== Metabolites identified in rat serum by negative-mode HILIC LC-MS/MS in a diet and isoproterenol myocardial ischemia study ==

Serum was taken from abdominal aortic blood of Sprague-Dawley rats and analysed by untargeted HILIC LC-MS/MS in negative ion mode. The animals were normal-diet controls, rats given a high-fat diet followed by isoproterenol, and diet-plus-isoproterenol rats treated with Zadi-5. Isoproterenol is a non-selective beta-adrenergic agonist that overloads the heart and causes ischemic injury. Zadi-5 is a traditional Mongolian formula of five herbs, including nutmeg and long pepper.

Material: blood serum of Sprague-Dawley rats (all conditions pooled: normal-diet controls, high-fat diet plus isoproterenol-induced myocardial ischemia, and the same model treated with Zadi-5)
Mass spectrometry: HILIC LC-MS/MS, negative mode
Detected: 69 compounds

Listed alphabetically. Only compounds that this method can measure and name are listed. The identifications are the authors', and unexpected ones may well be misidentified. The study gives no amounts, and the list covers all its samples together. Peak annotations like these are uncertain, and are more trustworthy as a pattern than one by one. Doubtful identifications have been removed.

1,5-Anhydroglucitol
2-Hydroxy-3-methylbutyric acid
2-Hydroxyisobutyric acid
2-Oxobutanoic acid
2-Oxoglutaric acid
3-Hydroxy-3-methylglutaric acid
3-Hydroxybutyric acid
5-Aminopentanoic acid
5-Hydroxyindoleacetic acid
Acetylglycine
Adrenic acid
Allantoin
alpha-Linolenic acid
Arachidic acid
Arachidonic acid
Aspartic acid
Benzoic acid
Butyrylglycine
Chenodeoxycholic acid
Citric acid
Citrulline
Deoxycholic acid
EPA
FA 24:1
Gluconic acid
Glyceric acid
Glycocholic acid
Heptadecanoic acid
Hippuric acid
Indole-3-propionic acid
Indolelactic acid
Indoxyl sulfate
Isovalerylglycine
Lactic acid
Lauric acid
Leucine
LPE 18:0
LPE 18:1
Lysine
Malic acid
Malonic acid
Methionine
myo-Inositol
Myristic acid
N-Acetylaspartic acid
N-Acetylneuraminic acid
Ornithine
Orotic acid
p-Cresol sulfate
Pantothenic acid
PE 16:0_18:2
Phenyllactic acid
Phosphate
Pro-Hyp
Pseudouridine
Pyroglutamic acid
Serine
Stearic acid
Succinic acid
Taurine
Taurocholic acid
Taurodeoxycholic acid
Tauroursodeoxycholic acid
Threonine
Thymidine
Tyrosine
Uridine
Ursodeoxycholic acid
Xanthosine

The identifications span central carbon metabolism (lactate, citrate, malate, succinate, 2-oxoglutarate), free fatty acids, and primary and secondary bile acids such as deoxycholic and taurodeoxycholic acid. Several are host–microbe co-metabolites, including indoxyl sulfate, p-cresol sulfate, hippuric acid and indole-3-propionic acid. No amounts were given, so this is a list of what was detected, not a ranking.